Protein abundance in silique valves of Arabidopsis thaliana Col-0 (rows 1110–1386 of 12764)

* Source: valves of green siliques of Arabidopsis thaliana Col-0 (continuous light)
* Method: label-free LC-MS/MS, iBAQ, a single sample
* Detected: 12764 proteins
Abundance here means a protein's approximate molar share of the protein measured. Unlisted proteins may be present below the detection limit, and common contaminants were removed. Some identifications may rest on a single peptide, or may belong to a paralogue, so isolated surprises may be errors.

1110. At2g20760 – Clathrin light chain 1 [0.016%]
1111. TIF3F1 – Eukaryotic translation initiation factor 3 subunit F [0.016%]
1112. SUR1 – S-alkyl-thiohydroximate lyase SUR1 [0.016%]
1113. At4g29120 – Probable 3-hydroxyisobutyrate dehydrogenase-like 1, mitochondrial [0.016%]
1114. UCRQ-2 – Cytochrome b-c1 complex subunit 8-2, mitochondrial [0.016%]
1115. CLPP4 – ATP-dependent Clp protease proteolytic subunit 4, chloroplastic [0.016%]
1116. At1g48610 – Putative DNA-binding protein At1g48610 [0.016%]
1117. At5g64250 – Uncharacterized protein [0.016%]
1118. IRX12 – Laccase-4 [0.016%]
1119. At1g52360 – Coatomer subunit beta'-2 [0.016%]
1120. GDPDL1 – Glycerophosphodiester phosphodiesterase GDPDL1 [0.016%]
1121. HSP90-5 – Heat shock protein 90-5, chloroplastic [0.016%]
1122. At1g04170 – protein-synthesizing GTPase [0.016%]
1123. MIRO1 – Mitochondrial Rho GTPase 1 [0.016%]
1124. RPS10B – Small ribosomal subunit protein eS10y [0.016%]
1125. At2g44050 – 6,7-dimethyl-8-ribityllumazine synthase, chloroplastic [0.016%]
1126. OST48 – Dolichyl-diphosphooligosaccharide--protein glycosyltransferase 48 kDa subunit [0.016%]
1127. RPS16C – Small ribosomal subunit protein uS9x [0.016%]
1128. At4g09670 – Uncharacterized oxidoreductase At4g09670 [0.016%]
1129. SOX – Sulfite oxidase [0.016%]
1130. UGT76E12 – Flavonol 3-O-glucosyltransferase UGT76E12 [0.016%]
1131. At4g23895 – AT4G23895 protein [0.016%]
1132. CAM6 – Calmodulin-6 [0.016%]
1133. RPL21 – Large ribosomal subunit protein bL21c [0.016%]
1134. VIPP1 – Membrane-associated protein VIPP1, chloroplastic [0.016%]
1135. At3g62120 – Proline--tRNA ligase, cytoplasmic [0.016%]
1136. GLX2-2 – Hydroxyacylglutathione hydrolase cytoplasmic [0.016%]
1137. At4g23680 – Bet v I/Major latex protein domain-containing protein [0.016%]
1138. At3g62790 – NADH dehydrogenase [ubiquinone] iron-sulfur protein 5-B [0.016%]
1139. ARPN – Basic blue protein [0.016%]
1140. RPN2 – Dolichyl-diphosphooligosaccharide--protein glycosyltransferase subunit 2 [0.016%]
1141. CLPT2 – ATP-dependent Clp protease ATP-binding subunit CLPT2, chloroplastic [0.016%]
1142. MSBP1 – Membrane steroid-binding protein 1 [0.016%]
1143. AKR2B – Ankyrin repeat domain-containing protein 2B [0.016%]
1144. At3g56460 – Enoyl reductase (ER) domain-containing protein [0.016%]
1145. FLA15 – Fasciclin-like arabinogalactan protein 15 [0.016%]
1146. CCR1 – Cinnamoyl-CoA reductase 1 [0.016%]
1147. PURA1 – Transcription factor Pur-alpha 1 [0.016%]
1148. PETs – Polyprotein of EF-Ts, chloroplastic [0.016%]
1149. SUS1 – Sucrose synthase 1 [0.016%]
1150. RPS11C – Small ribosomal subunit protein uS17x [0.016%]
1151. At4g36750 – Probable NAD(P)H dehydrogenase (quinone) FQR1-like 2 [0.016%]
1152. UGT89B1 – Flavonol 3-O-glucosyltransferase UGT89B1 [0.016%]
1153. FUC95A – Alpha-L-fucosidase 2 [0.016%]
1154. GLT1 – Glutamate synthase 1 [NADH], chloroplastic [0.016%]
1155. AAE15 – Long-chain-fatty-acid--[acyl-carrier-protein] ligase AEE15, chloroplastic [0.016%]
1156. CLPR3 – ATP-dependent Clp protease proteolytic subunit-related protein 3, chloroplastic [0.016%]
1157. AARE – Acylamino-acid-releasing enzyme [0.016%]
1158. RPS1 – Small ribosomal subunit protein bS1c [0.016%]
1159. ABCC14 – ABC transporter C family member 14 [0.016%]
1160. UCRY – Cytochrome b-c1 complex subunit 10, mitochondrial [0.016%]
1161. BXL7 – Probable beta-D-xylosidase 7 [0.016%]
1162. CLPT1 – ATP-dependent Clp protease ATP-binding subunit CLPT1, chloroplastic [0.016%]
1163. At1g19130 – RmlC-like jelly roll fold protein [0.016%]
1164. At1g24360 – 3-oxoacyl-[acyl-carrier-protein] reductase, chloroplastic [0.016%]
1165. NIFS1 – Cysteine desulfurase, mitochondrial [0.016%]
1166. BGLU18 – Beta-D-glucopyranosyl abscisate beta-glucosidase [0.016%]
1167. RPS15A – Small ribosomal subunit protein uS19u [0.016%]
1168. FTSH8 – ATP-dependent zinc metalloprotease FTSH 8, chloroplastic [0.016%]
1169. RPT3 – 26S proteasome regulatory subunit 6B homolog [0.016%]
1170. AGT2 – Alanine--glyoxylate aminotransferase 2 homolog 1, mitochondrial [0.016%]
1171. RPL36C – Large ribosomal subunit protein eL36x [0.016%]
1172. At1g65820 – Glutathione S-transferase 3, mitochondrial [0.016%]
1173. GLYR2 – Glyoxylate/succinic semialdehyde reductase 2, chloroplastic [0.016%]
1174. AT1G14130 [0.016%]
1175. At1g70820 – phosphoglucomutase (alpha-D-glucose-1,6-bisphosphate-dependent) [0.016%]
1176. At4g15610 – CASP-like protein 1D1 [0.016%]
1177. CLPR4 – ATP-dependent Clp protease proteolytic subunit-related protein 4, chloroplastic [0.015%]
1178. CHLP – Geranylgeranyl diphosphate reductase, chloroplastic [0.015%]
1179. AT3G07480 [0.015%]
1180. ABCG36 – ABC transporter G family member 36 [0.015%]
1181. At3g49470 – Nascent polypeptide-associated complex subunit alpha-like protein 2 [0.015%]
1182. RBG8 – Glycine-rich RNA-binding protein 8 [0.015%]
1183. At1g33600 – Leucine-rich repeat (LRR) family protein [0.015%]
1184. At1g08160 – Uncharacterized protein At1g08160 [0.015%]
1185. NAD9 – NADH dehydrogenase [ubiquinone] iron-sulfur protein 3 [0.015%]
1186. At5g59870 – Probable histone H2A.7 [0.015%]
1187. PPC1 – Phosphoenolpyruvate carboxylase 1 [0.015%]
1188. GSTU13 – Glutathione S-transferase U13 [0.015%]
1189. SAL1 – 3'(2'),5'-bisphosphate nucleotidase 1 [0.015%]
1190. At3g61260 – Uncharacterized protein At3g61260 [0.015%]
1191. At5g27470 – Serine--tRNA ligase, cytoplasmic [0.015%]
1192. ORP3C – Oxysterol-binding protein-related protein 3C [0.015%]
1193. UGT71B1 – UDP-glycosyltransferase 71B1 [0.015%]
1194. At2g27680 – At2g27680/F15K20.22 [0.015%]
1195. GDPDL4 – Glycerophosphodiester phosphodiesterase GDPDL4 [0.015%]
1196. RPS16-1 – Small ribosomal subunit protein bS16cy [0.015%]
1197. OTC – Ornithine transcarbamylase, chloroplastic [0.015%]
1198. GC1 – Epimerase family protein SDR39U1 homolog, chloroplastic [0.015%]
1199. At4g31530 – NAD(P)-binding domain-containing protein [0.015%]
1200. At4g22690 – Putative cytochrome P450 protein [0.015%]
1201. SSL4 – Protein STRICTOSIDINE SYNTHASE-LIKE 4 [0.015%]
1202. At4g02530 – Thylakoid lumenal 16.5 kDa protein, chloroplastic [0.015%]
1203. ADK2 – Adenosine kinase 2 [0.015%]
1204. AT5G56350 [0.015%]
1205. UBC36 – Ubiquitin-conjugating enzyme E2 36 [0.015%]
1206. BAM3 – Beta-amylase 3, chloroplastic [0.015%]
1207. At1g66430 – Probable fructokinase-6, chloroplastic [0.015%]
1208. AKR2A – Ankyrin repeat domain-containing protein 2A [0.015%]
1209. TGD2 – Protein TRIGALACTOSYLDIACYLGLYCEROL 2, chloroplastic [0.015%]
1210. PGR5 – Protein PROTON GRADIENT REGULATION 5, chloroplastic [0.015%]
1211. FKBP62 – Peptidyl-prolyl cis-trans isomerase FKBP62 [0.015%]
1212. CYP71B26 – Cytochrome P450 71B26 [0.015%]
1213. UGT71B7 – UDP-glycosyltransferase 71B7 [0.015%]
1214. DIM – Delta(24)-sterol reductase [0.015%]
1215. ERD10 – Dehydrin ERD10 [0.015%]
1216. HSK – Homoserine kinase [0.015%]
1217. VLN2 – Villin-2 [0.015%]
1218. RPS28C – Small ribosomal subunit protein eS28x [0.015%]
1219. UGT84A3 – UDP-glycosyltransferase 84A3 [0.015%]
1220. At3g55430 – glucan endo-1,3-beta-D-glucosidase [0.015%]
1221. AAE7 – Acetate/butyrate--CoA ligase AAE7, peroxisomal [0.015%]
1222. At2g16630 – Uncharacterized protein At2g16630 [0.015%]
1223. BTF3 – Basic transcription factor 3 [0.015%]
1224. NAD-ME1 – NAD-dependent malic enzyme 1, mitochondrial [0.015%]
1225. EXPA10 – Expansin-A10 [0.015%]
1226. accD – Acetyl-coenzyme A carboxylase carboxyl transferase subunit beta, chloroplastic [0.015%]
1227. At5g14590 – Isocitrate dehydrogenase [NADP], chloroplastic/mitochondrial [0.015%]
1228. PIP2-3 – Aquaporin PIP2-3 [0.015%]
1229. DMP1 – Protein DMP1 [0.015%]
1230. At1g49750 – At1g49750 [0.015%]
1231. TOM40-1 – Mitochondrial import receptor subunit TOM40-1 [0.015%]
1232. PGMP – Phosphoglucomutase, chloroplastic [0.015%]
1233. MSR4 – Peptide methionine sulfoxide reductase A4, chloroplastic [0.015%]
1234. ECH2 – Enoyl-CoA hydratase 2, peroxisomal [0.015%]
1235. DRP1A – Phragmoplastin DRP1A [0.015%]
1236. At1g29880 – Glycine--tRNA ligase, mitochondrial 1 [0.015%]
1237. PMM – Phosphomannomutase [0.015%]
1238. PAE12 – Pectin acetylesterase 12 [0.015%]
1239. HPD – 4-hydroxyphenylpyruvate dioxygenase [0.015%]
1240. At1g73230 – Nascent polypeptide-associated complex subunit beta [0.015%]
1241. At1g09640 – Probable elongation factor 1-gamma 1 [0.015%]
1242. PEX11D – Peroxisomal membrane protein 11D [0.015%]
1243. PSRP2 – Small ribosomal subunit protein cS22 [0.014%]
1244. At1g44820 – At1g44820 [0.014%]
1245. At2g27730 – Uncharacterized protein At2g27730, mitochondrial [0.014%]
1246. HSBP – Heat shock factor-binding protein [0.014%]
1247. FAP1 – Fatty-acid-binding protein 1 [0.014%]
1248. LIP2 – Octanoyltransferase LIP2, mitochondrial [0.014%]
1249. AAO – L-ascorbate oxidase [0.014%]
1250. At5g09550 – Guanosine nucleotide diphosphate dissociation inhibitor At5g09550 [0.014%]
1251. DEGP8 – Protease Do-like 8, chloroplastic [0.014%]
1252. At1g02475 – Polyketide cyclase/dehydrase and lipid transport superfamily protein [0.014%]
1253. MFP1 – MAR-binding filament-like protein 1 [0.014%]
1254. RPN10 – 26S proteasome non-ATPase regulatory subunit 4 homolog [0.014%]
1255. THRRS – Threonine--tRNA ligase, mitochondrial 1 [0.014%]
1256. DPE1 – 4-alpha-glucanotransferase DPE1, chloroplastic/amyloplastic [0.014%]
1257. HISN4 – Imidazole glycerol phosphate synthase hisHF, chloroplastic [0.014%]
1258. HIR2 – Hypersensitive-induced response protein 2 [0.014%]
1259. At2g42690 – Phospholipase A1-IIdelta [0.014%]
1260. At4g00585 – Transmembrane protein [0.014%]
1261. RPL11 – Large ribosomal subunit protein uL11c [0.014%]
1262. GRF2 – 14-3-3-like protein GF14 omega [0.014%]
1263. CYP71B12 – Cytochrome P450 71B12 [0.014%]
1264. At1g55265 – Uncharacterized protein [0.014%]
1265. GGH3 – Probable gamma-glutamyl hydrolase 3 [0.014%]
1266. GDI2 – Guanosine nucleotide diphosphate dissociation inhibitor 2 [0.014%]
1267. AT5G63620 [0.014%]
1268. AIP1-2 – Actin-interacting protein 1-2 [0.014%]
1269. HNL – Alpha-hydroxynitrile lyase [0.014%]
1270. At4g18810 – NAD(P)-binding Rossmann-fold superfamily protein [0.014%]
1271. SS1 – Starch synthase 1, chloroplastic/amyloplastic [0.014%]
1272. ATTI3 – Defensin-like protein 194 [0.014%]
1273. MVD1 – Diphosphomevalonate decarboxylase MVD1, peroxisomal [0.014%]
1274. At1g21850 – Sks8 [0.014%]
1275. DSK2B – Ubiquitin domain-containing protein DSK2b [0.014%]
1276. At3g12260 – NADH dehydrogenase [ubiquinone] 1 alpha subcomplex subunit 6 [0.014%]
1277. RFNR1 – Ferredoxin--NADP reductase, root isozyme 1, chloroplastic [0.014%]
1278. PGIC – Glucose-6-phosphate isomerase, cytosolic [0.014%]
1279. SCPL49 – Serine carboxypeptidase-like 49 [0.014%]
1280. AMI1 – Amidase 1 [0.014%]
1281. UBC30 – Ubiquitin-conjugating enzyme E2 30 [0.014%]
1282. FRO1 – NADH dehydrogenase [ubiquinone] iron-sulfur protein 4, mitochondrial [0.014%]
1283. At2g39080 – Uncharacterized protein At2g39080 [0.014%]
1284. COX5B-2 – Cytochrome c oxidase subunit 5b-2, mitochondrial [0.014%]
1285. SSL5 – Protein STRICTOSIDINE SYNTHASE-LIKE 5 [0.014%]
1286. PER2 [0.014%]
1287. At4g18970 – GDSL esterase/lipase At4g18970 [0.014%]
1288. ACA8 – Calcium-transporting ATPase 8, plasma membrane-type [0.014%]
1289. clpP1 – Chloroplastic ATP-dependent Clp protease proteolytic subunit 1 [0.014%]
1290. BCB – Blue copper protein [0.014%]
1291. PAD1 – Proteasome subunit alpha type-7-A [0.014%]
1292. PAP13 – Probable plastid-lipid-associated protein 13, chloroplastic [0.014%]
1293. RALF23 – Rapid alkalinization factor 23 [0.014%]
1294. GRXC4 – Glutaredoxin-C4 [0.014%]
1295. At3g58140 – Phenylalanine--tRNA ligase, chloroplastic/mitochondrial [0.014%]
1296. At5g65750 – 2-oxoglutarate dehydrogenase, E1 component [0.014%]
1297. RTNLB3 – Reticulon-like protein B3 [0.014%]
1298. At1g47710 – Serpin-ZX [0.014%]
1299. SCPL7 – Serine carboxypeptidase-like 7 [0.014%]
1300. ADF2 – Actin-depolymerizing factor 2 [0.014%]
1301. PHB3 – Prohibitin-3, mitochondrial [0.014%]
1302. ATTI1 – Defensin-like protein 195 [0.014%]
1303. EMB3003 – Dihydrolipoyllysine-residue acetyltransferase component 5 of pyruvate dehydrogenase complex, chloroplastic [0.014%]
1304. CYS1 – Cysteine proteinase inhibitor 1 [0.014%]
1305. CHLM – Magnesium protoporphyrin IX methyltransferase, chloroplastic [0.014%]
1306. RPN1A – 26S proteasome non-ATPase regulatory subunit 2 homolog A [0.014%]
1307. GSA1 – Glutamate-1-semialdehyde 2,1-aminomutase 1, chloroplastic [0.014%]
1308. AT1G20225 [0.014%]
1309. DEGP5 – Protease Do-like 5, chloroplastic [0.014%]
1310. XK2 – Xylulose kinase 2 [0.014%]
1311. AGAL2 – Alpha-galactosidase 2 [0.013%]
1312. HCF164 – Thioredoxin-like protein HCF164, chloroplastic [0.013%]
1313. SEC24A – Protein transport protein SEC24 A [0.013%]
1314. RPL4A – Large ribosomal subunit protein uL4z [0.013%]
1315. HGO – Homogentisate 1,2-dioxygenase [0.013%]
1316. COX2 – Cytochrome c oxidase subunit 2 [0.013%]
1317. MYH – Adenine DNA glycosylase [0.013%]
1318. 4CLL5 – Peroxisomal OPC-8:0-CoA ligase 1 [0.013%]
1319. At5g47890 – NADH dehydrogenase [ubiquinone] 1 alpha subcomplex subunit 2 [0.013%]
1320. RGP4 – Probable UDP-arabinopyranose mutase 4 [0.013%]
1321. At3g01130 – ATP synthase E chain [0.013%]
1322. rps7-A – Small ribosomal subunit protein uS7cz/uS7cy [0.013%]
1323. DIT1 – Dicarboxylate transporter 1, chloroplastic [0.013%]
1324. EBM – Mannosylglycoprotein endo-beta-mannosidase [0.013%]
1325. MSRB2 – Peptide methionine sulfoxide reductase B2, chloroplastic [0.013%]
1326. At4g28440 – Uncharacterized protein At4g28440 [0.013%]
1327. At1g66130 – NAD(P)-binding Rossmann-fold superfamily protein [0.013%]
1328. MDAR4 – Monodehydroascorbate reductase 4, peroxisomal [0.013%]
1329. DJ1D – Protein DJ-1 homolog D [0.013%]
1330. At1g23440 – (thale cress) hypothetical protein [0.013%]
1331. UP3 – Stress-response A/B barrel domain-containing protein UP3 [0.013%]
1332. At2g05830 – Methylthioribose-1-phosphate isomerase [0.013%]
1333. EGY2 – Probable zinc metalloprotease EGY2, chloroplastic [0.013%]
1334. PHS1 – Alpha-glucan phosphorylase 1 [0.013%]
1335. ACO2 – 1-aminocyclopropane-1-carboxylate oxidase 2 [0.013%]
1336. PTP1 – Protein-tyrosine-phosphatase PTP1 [0.013%]
1337. AT4G16060 [0.013%]
1338. At3g60810 – (thale cress) hypothetical protein [0.013%]
1339. At1g60420 – Probable nucleoredoxin 1 [0.013%]
1340. ISPF – 2-C-methyl-D-erythritol 2,4-cyclodiphosphate synthase, chloroplastic [0.013%]
1341. PYD3 – Beta-ureidopropionase [0.013%]
1342. At3g02880 – Probable inactive receptor kinase At3g02880 [0.013%]
1343. At5g42765 – Uncharacterized protein [0.013%]
1344. ISPD – 2-C-methyl-D-erythritol 4-phosphate cytidylyltransferase, chloroplastic [0.013%]
1345. CIP1 – COP1-interactive protein 1 [0.013%]
1346. CYS6 – Cysteine proteinase inhibitor 6 [0.013%]
1347. At2g02050 – NADH dehydrogenase [ubiquinone] 1 beta subcomplex subunit 7 [0.013%]
1348. ACT1 [0.013%]
1349. PAP9 – Probable plastid-lipid-associated protein 9, chloroplastic [0.013%]
1350. ACCT2 – Acetyl-CoA acetyltransferase 2 [0.013%]
1351. PDIL1-2 – Protein disulfide isomerase-like 1-2 [0.013%]
1352. ENODL14 – Early nodulin-like protein 14 [0.013%]
1353. PDIL2-3 – Protein disulfide-isomerase 2-3 [0.013%]
1354. At1g65270 – ER membrane protein complex subunit 10 [0.013%]
1355. P2 – NADP-dependent alkenal double bond reductase P2 [0.013%]
1356. KCR1 – Very-long-chain 3-oxoacyl-CoA reductase 1 [0.013%]
1357. At5g10920 – Argininosuccinate lyase, chloroplastic [0.013%]
1358. SBT3.13 – Subtilisin-like protease SBT3.13 [0.013%]
1359. At1g01800 – NAD(P)-binding Rossmann-fold superfamily protein [0.013%]
1360. RSZ21 – Serine/arginine-rich splicing factor RSZ21 [0.013%]
1361. PFK5 – ATP-dependent 6-phosphofructokinase 5, chloroplastic [0.013%]
1362. RPL18 – Large ribosomal subunit protein uL18c [0.013%]
1363. At3g57890 – TBCC domain-containing protein 1 [0.013%]
1364. VTE4 – Tocopherol O-methyltransferase, chloroplastic [0.013%]
1365. GDH1 – Glutamate dehydrogenase 1 [0.013%]
1366. At3g62110 – AT3g62110 [0.013%]
1367. FAX3 – Protein FATTY ACID EXPORT 3, chloroplastic [0.013%]
1368. DOF2.4 – Dof zinc finger protein DOF2.4 [0.013%]
1369. LPR2 – Multicopper oxidase LPR2 [0.013%]
1370. CYP19-3 – Peptidyl-prolyl cis-trans isomerase CYP19-3 [0.013%]
1371. ABC1K1 – Protein ACTIVITY OF BC1 COMPLEX KINASE 1, chloroplastic [0.013%]
1372. MT-CYB – Cytochrome b [0.013%]
1373. SCPL25 – Serine carboxypeptidase-like 25 [0.013%]
1374. At3g15020 – Malate dehydrogenase 2, mitochondrial [0.013%]
1375. PNSB2 – Photosynthetic NDH subunit of subcomplex B 2, chloroplastic [0.013%]
1376. At3g44330 – Nicalin [0.013%]
1377. BXL5 – Probable beta-D-xylosidase 5 [0.013%]
1378. At3g59780 – Rhodanese/Cell cycle control phosphatase superfamily protein [0.013%]
1379. GAPC2 – Glyceraldehyde-3-phosphate dehydrogenase GAPC2, cytosolic [0.012%]
1380. At4g29700 – Uncharacterized protein [0.012%]
1381. FTSZ1 – Cell division protein FtsZ homolog 1, chloroplastic [0.012%]
1382. rps15 – Small ribosomal subunit protein uS15c [0.012%]
1383. VAMP713 – Vesicle-associated membrane protein 713 [0.012%]
1384. IMPA2 – Importin subunit alpha-2 [0.012%]
1385. C/VIF1 – Cell wall / vacuolar inhibitor of fructosidase 1 [0.012%]
1386. RPL30B – Large ribosomal subunit protein eL30y [0.012%]